Fatty acids and other metabolites of normal left colon tissue from colorectal cancer patients (reversed-phase, negative mode)

Normal left colon tissue taken beside left-sided tubular adenocarcinomas was extracted in aqueous methanol. The extract was separated by reversed-phase chromatography, which retains less polar compounds such as fatty acids and lysophospholipids, and analysed by high-resolution mass spectrometry in negative ion mode.

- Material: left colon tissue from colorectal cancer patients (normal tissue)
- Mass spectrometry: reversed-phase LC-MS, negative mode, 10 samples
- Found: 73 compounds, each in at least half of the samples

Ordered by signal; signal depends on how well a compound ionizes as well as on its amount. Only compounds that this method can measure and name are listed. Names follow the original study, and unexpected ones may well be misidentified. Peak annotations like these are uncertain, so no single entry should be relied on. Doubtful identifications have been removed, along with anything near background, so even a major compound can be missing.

- Palmitic acid
- Linoleic acid
- Stearic acid
- 10-Oxooctadecanoic acid
- 13-HODE
- 9-Oxooctadecanoic acid
- alpha-Linolenic acid
- Myristic acid
- Arachidic acid
- Behenic acid
- Heptadecanoic acid
- 12,13-DiHOME
- Lactic acid
- Stearidonic acid
- Pentadecanoic acid
- FA 20:1
- Arachidonic acid
- 10Z-Nonadecenoic acid
- Inosine
- DG 15:0_18:2
- Nonanoic acid
- Malic acid
- 2-Hydroxystearic acid
- Xanthine
- Caprylic acid
- 13-Hydroxyoctadecanoic acid
- Capric acid
- Citric acid
- Tryptophan
- Uridine
- N-Lactoylleucine
- Hypoxanthine
- Histidine
- Docosahexaenoic acid
- Valine
- Phosphoethanolamine
- Dodecanedioic acid
- 3-Hydroxyhexadecanoic acid
- 16-Hydroxyhexadecanoic acid
- Myristoleic acid
- LPE 18:1
- Tyrosine
- Undecanoic acid
- Cerebronic acid
- Glycerol 2-phosphate
- LPE 16:0
- Erucic acid
- 12-Hydroxystearic acid
- N-Acetylaspartic acid
- 4-Decenoic acid
- Pyroglutamic acid
- 9-Hydroxystearic acid
- LPE 20:4
- EPA
- Citramalic acid
- LPE P-18:1
- Galactonic acid
- Thr-Phe
- Thr-Leu
- Tetradecanedioic acid
- 3-(3-Hydroxyphenyl)propanoic acid
- Ascorbic acid
- LPE 22:6
- Met-Val
- Met-Phe
- Nonadecanoic acid
- Phenylacetylglutamine
- LPG 18:2
- LPI 18:0
- Dehydroepiandrosterone sulfate
- Glycoursodeoxycholic acid or Glycochenodeoxycholic acid
- Androsterone sulfate
- Hyocholic acid

Free palmitic, linoleic and stearic acids dominate the signal. Oxidised derivatives of linoleic acid and stearic acid follow, including 13-HODE, 12,13-DiHOME and 9- and 10-oxooctadecanoic acid. Some hydroxy and oxo fatty acids of this kind can be made by gut bacteria as well as by host tissue.